Metabolites in mouse cecal contents after severe ischemic stroke (negative-ion LC-MS)

Mice underwent a 90-minute transient middle cerebral artery occlusion, in which a filament blocks the artery feeding much of one hemisphere and is then withdrawn to allow reperfusion. Mice that reached humane endpoints within the first day were classed as stroke-sensitive, and their cecal contents were taken at that point. The cecal contents were profiled by untargeted reverse-phase LC-MS/MS in negative ion mode, which favours acids such as bile acids, fatty acids and organic acids.

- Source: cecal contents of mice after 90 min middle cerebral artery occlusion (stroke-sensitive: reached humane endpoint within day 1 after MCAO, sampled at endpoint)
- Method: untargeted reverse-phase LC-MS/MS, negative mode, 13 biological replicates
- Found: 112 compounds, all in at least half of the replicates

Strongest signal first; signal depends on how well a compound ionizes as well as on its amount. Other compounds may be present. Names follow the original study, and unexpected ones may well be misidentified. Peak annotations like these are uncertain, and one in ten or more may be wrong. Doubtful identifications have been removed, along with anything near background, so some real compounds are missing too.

Deoxycholic acid; Cholic acid; Arachidonic acid; Docosahexaenoic acid; Succinic acid; Lithocholic acid; Malic acid; 2-Oxoglutaric acid; Taurine; 2'-Deoxyinosine; 3-Oxocholic acid; EPA; 2-Hydroxycaproic acid; Galacturonic acid; Pantothenic acid; N-Acetylglutamic acid; N-Acetylneuraminic acid; 2-Hydroxyglutaric acid; Uric acid; Dihomo-gamma-linolenic acid; Citrulline; Deoxyuridine; Gluconic acid; Uridine; Taurochenodeoxycholic acid.
Docosapentaenoic acid; Phenylpyruvic acid; Pseudouridine; 3-Hydroxy-3-methylglutaric acid; Kynurenic acid; Thymidine; Chenodeoxycholic acid; 9,10-DiHOME; Adrenic acid; N-Acetylgalactosamine; 12,13-DiHOME; N-Acetylaspartic acid; GABA; 1,5-Anhydroglucitol; Palmitic acid; 3-Hydroxybutyric acid; Fumaric acid; Glucose; Stearic acid; Ribose; LPC 16:0; Glutamine; N-Acetylalanine; Glyceric acid; AMP.
3-Hydroxyanthranilic acid; 2-Oxo-4-methylthiobutanoic acid; Xanthosine; Methylsuccinic acid; Citric acid; 4-Hydroxyphenyllactic acid; GMP; Genistein; N-Acetylmethionine; 3-Hydroxymyristic acid; Benzoic acid; N-Glycolylneuraminic acid; CMP; Glycerol 3-phosphate; Serine; Naringenin; Pentadecanoic acid; LPC 18:1; Taurolithocholic acid; Carbamoylaspartic acid; 3-Hydroxyphenylacetic acid; N-Acetylasparagine; LPC 18:0; LPC 18:2; Equol.
FA 20:1; Gly-Leu; N-Acetylvaline; 4-Acetamidobutanoic acid; UMP; N-Acetylphenylalanine; LPC 14:0; N-Acetyltyrosine; LPE 20:4; LPC 20:4; LPE 18:1; Imidazolelactic acid; Phe-Pro; Mevalonic acid; Allantoin; Arachidic acid; Lauric acid; LPC 15:0; LPC 18:3; 3-Ureidopropionic acid; LPC 20:3; 6-Phosphogluconic acid; Indoxyl sulfate; LPE 18:2; LPE 16:1.
Ala-Leu; Taurocholic acid; FA 20:2; Guanosine; IMP; PC 16:0_20:4; Bilirubin; ADP; Cystathionine; PC 16:0_22:6; PE 16:0_20:4; PE 16:0_22:6.

Deoxycholic and lithocholic acid, secondary bile acids made by gut bacteria from host bile acids, sit near the top alongside cholic acid. The soy isoflavone genistein, and equol, a bacterial product of the soy isoflavone daidzein, come from the chow. Signal intensity differs between compounds with ionization efficiency, and these mice were sampled while acutely ill within a day of surgery.